Small molecules released by Klebsiella aerogenes ATCC 13048 into saline

Klebsiella aerogenes is an enteric bacterium that colonizes the urinary tract. In this study it was classed as dampening the urease activity of Proteus mirabilis, whose urease causes catheter encrustation. Cells grown to mid-log phase in LB broth were pelleted, resuspended in saline and incubated for 90 minutes with aeration. The liquid was then filtered through 0.22 µm and 3 kDa filters to give a cell-free supernatant.

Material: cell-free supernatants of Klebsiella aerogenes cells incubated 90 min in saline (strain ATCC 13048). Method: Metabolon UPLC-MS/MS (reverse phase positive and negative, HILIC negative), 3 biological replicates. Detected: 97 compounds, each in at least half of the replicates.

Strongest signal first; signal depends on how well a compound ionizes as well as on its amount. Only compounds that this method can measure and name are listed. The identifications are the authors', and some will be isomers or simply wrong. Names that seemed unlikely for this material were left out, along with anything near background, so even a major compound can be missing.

| rank | molecule | found in |
| --- | --- | --- |
| 1 | Leucine | 3/3 |
| 2 | Isoleucine | 3/3 |
| 3 | Phenylalanine | 3/3 |
| 4 | Valine | 3/3 |
| 5 | Pyroglutamic acid | 3/3 |
| 6 | Lysine | 3/3 |
| 7 | Alanine | 2/3 |
| 8 | Cadaverine | 3/3 |
| 9 | Heptanoic acid | 3/3 |
| 10 | Tryptophan | 3/3 |
| 11 | Methionine sulfoxide | 3/3 |
| 12 | Choline | 3/3 |
| 13 | Gluconic acid | 3/3 |
| 14 | 2-Hydroxyglutaric acid | 3/3 |
| 15 | Asparagine | 3/3 |
| 16 | N-Acetylcadaverine | 3/3 |
| 17 | N-Acetylputrescine | 3/3 |
| 18 | Cyclo(Leu-Pro) | 3/3 |
| 19 | Cyclo(Phe-Pro) | 3/3 |
| 20 | Erythronic acid (tentative) | 3/3 |
| 21 | Cyclo(His-Pro) | 3/3 |
| 22 | Malic acid | 3/3 |
| 23 | N1,N8-Diacetylspermidine (tentative) | 3/3 |
| 24 | N1-Acetylspermidine or N8-Acetylspermidine | 3/3 |
| 25 | Cyclo(Gly-Pro) | 3/3 |
| 26 | Cyclo(Phe-Pro) (tentative) | 3/3 |
| 27 | Pantothenic acid | 3/3 |
| 28 | Cyclo(Pro-Tyr) | 3/3 |
| 29 | Oxalic acid | 3/3 |
| 30 | Putrescine | 3/3 |
| 31 | Orotic acid | 3/3 |
| 32 | Cyclo(His-Pro) (tentative) | 3/3 |
| 33 | Glutaric acid | 3/3 |
| 34 | Phosphocholine | 3/3 |
| 35 | Creatinine | 3/3 |
| 36 | Pipecolic acid | 3/3 |
| 37 | N-Acetylserine | 3/3 |
| 38 | Citric acid | 3/3 |
| 39 | Cyclo(Pro-Tyr) (tentative) | 3/3 |
| 40 | Cytosine | 3/3 |
| 41 | 3,4-Dihydroxybutyric acid | 3/3 |
| 42 | Fructoselysine | 3/3 |
| 43 | Guanidoacetic acid | 3/3 |
| 44 | N-Acetylisoleucine | 3/3 |
| 45 | Thymine | 3/3 |
| 46 | 3-Hydroxy-3-methylglutaric acid | 3/3 |
| 47 | Arabonic acid or Xylonic acid | 3/3 |
| 48 | Phosphoserine | 3/3 |
| 49 | trans-4-Hydroxyproline | 3/3 |
| 50 | Creatine | 3/3 |
| 51 | 2-Oxoglutaramic acid (tentative) | 3/3 |
| 52 | Benzoic acid | 3/3 |
| 53 | 2-Hydroxy-3-methylbutyric acid | 3/3 |
| 54 | cAMP | 3/3 |
| 55 | myo-Inositol | 3/3 |
| 56 | Butyric acid or Isobutyric acid | 3/3 |
| 57 | Guanine | 2/3 |
| 58 | Ribonic acid | 3/3 |
| 59 | Gulonic acid (tentative) | 3/3 |
| 60 | Pro-Gly | 2/3 |
| 61 | Mannonic acid (tentative) | 3/3 |
| 62 | Spermidine | 3/3 |
| 63 | Threonic acid | 3/3 |
| 64 | Kynurenine | 3/3 |
| 65 | N-Acetylthreonine | 3/3 |
| 66 | Histamine | 2/3 |
| 67 | N-Acetylleucine | 3/3 |
| 68 | Phenyllactic acid | 3/3 |
| 69 | N-Acetylphenylalanine | 3/3 |
| 70 | Indole-3-acetic acid | 2/3 |
| 71 | Imidazolelactic acid | 3/3 |
| 72 | O-Acetylhomoserine | 3/3 |
| 73 | Phosphoethanolamine | 3/3 |
| 74 | gamma-Glu-Leu | 3/3 |
| 75 | 2',3'-Cyclic GMP | 3/3 |
| 76 | Pantoic acid | 3/3 |
| 77 | Methylsuccinic acid | 2/3 |
| 78 | N5-Acetylornithine | 3/3 |
| 79 | gamma-Glu-Gln | 2/3 |
| 80 | Glycerol 3-phosphate | 3/3 |
| 81 | 3-Hydroxyhexanoic acid | 3/3 |
| 82 | N-Acetylmethionine | 3/3 |
| 83 | N2-Acetylornithine | 3/3 |
| 84 | N-Acetylglutamic acid | 3/3 |
| 85 | N-Acetylalanine | 2/3 |
| 86 | N-Acetylvaline | 2/3 |
| 87 | Homocitrulline | 3/3 |
| 88 | N6-Acetyllysine | 3/3 |
| 89 | 3-Phosphoglyceric acid | 3/3 |
| 90 | 7-Methylguanine | 2/3 |
| 91 | N-Acetylarginine | 2/3 |
| 92 | Dihydroorotic acid | 2/3 |
| 93 | Pseudouridine | 3/3 |
| 94 | Dihydrouridine | 3/3 |
| 95 | Glycerophosphoserine (tentative) | 2/3 |
| 96 | Xanthosine | 3/3 |
| 97 | gamma-Glu-Ile (tentative) | 2/3 |

Branched-chain amino acids and phenylalanine dominate the list. Cadaverine and N-acetylcadaverine are also present, in line with lysine decarboxylation by this species. Gluconic acid is also present, and several cyclic dipeptides such as cyclo(Leu-Pro) and cyclo(Phe-Pro) appear.